## Metabolites of Salmonella Typhimurium 14028s grown in culture with glucose

Wild-type Salmonella enterica serovar Typhimurium strain 14028s, a model of intracellular bacterial pathogens, was grown in culture supplied with 4 g/L glucose and no mannitol. Polar metabolites were extracted from whole bacteria and measured by HILIC liquid chromatography–mass spectrometry in negative ion mode. This culture serves as a reference for bacteria using glucose as the carbon source, for comparison with growth on mannitol, a sugar alcohol that Salmonella can metabolize but mammalian cells cannot.

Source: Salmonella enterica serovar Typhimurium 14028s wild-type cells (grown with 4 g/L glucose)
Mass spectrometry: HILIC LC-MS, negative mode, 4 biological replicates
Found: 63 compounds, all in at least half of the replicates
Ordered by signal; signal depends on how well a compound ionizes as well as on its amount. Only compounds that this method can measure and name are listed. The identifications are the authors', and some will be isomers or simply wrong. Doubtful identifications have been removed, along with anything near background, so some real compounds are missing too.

| rank | metabolite |
| --- | --- |
| 1 | Uracil |
| 2 | Malic acid |
| 3 | Glutathione |
| 4 | Hypoxanthine |
| 5 | Glutamic acid |
| 6 | Lactic acid |
| 7 | Succinic acid |
| 8 | AMP |
| 9 | Citric acid |
| 10 | 3-Phosphoglyceric acid |
| 11 | 2-Oxoglutaric acid |
| 12 | Guanine |
| 13 | Pyroglutamic acid |
| 14 | Thymine |
| 15 | Uridine |
| 16 | UMP |
| 17 | Glutamine |
| 18 | N-Acetylglutamic acid |
| 19 | Adenine |
| 20 | UDP-glucose |
| 21 | Phosphoenolpyruvic acid |
| 22 | Glutathione disulfide |
| 23 | Pantothenic acid |
| 24 | Phenylalanine |
| 25 | Leucine |
| 26 | Pyruvic acid |
| 27 | Fumaric acid |
| 28 | Valine |
| 29 | Isoleucine |
| 30 | Mannitol 1-phosphate |
| 31 | cis-Aconitic acid |
| 32 | ADP |
| 33 | CMP |
| 34 | Glycerol 3-phosphate |
| 35 | UDP-N-acetylglucosamine |
| 36 | Lysine |
| 37 | Alanine |
| 38 | Aspartic acid |
| 39 | Glucose 6-phosphate |
| 40 | Proline |
| 41 | UDP |
| 42 | Ribose 5-phosphate |
| 43 | Tryptophan |
| 44 | ATP |
| 45 | Sedoheptulose 7-phosphate |
| 46 | Glucose |
| 47 | Arginine |
| 48 | Asparagine |
| 49 | GMP |
| 50 | Fructose 6-phosphate |
| 51 | Tyrosine |
| 52 | Histidine |
| 53 | Mannitol |
| 54 | UTP |
| 55 | CDP |
| 56 | Guanosine |
| 57 | Methionine |
| 58 | Adenosine |
| 59 | Dihydroxyacetone phosphate |
| 60 | GDP |
| 61 | CTP |
| 62 | Serine |
| 63 | Citrulline |

The most intense signals include central carbon and energy metabolites such as malate, lactate, succinate and glutamate, alongside glutathione and the nucleobases uracil and hypoxanthine. Glycolytic and pentose phosphate intermediates such as 3-phosphoglycerate, phosphoenolpyruvate and sedoheptulose 7-phosphate are detected. Intensities in untargeted negative-mode data depend on ionization efficiency, so ranks between different compounds are only a rough guide to amount.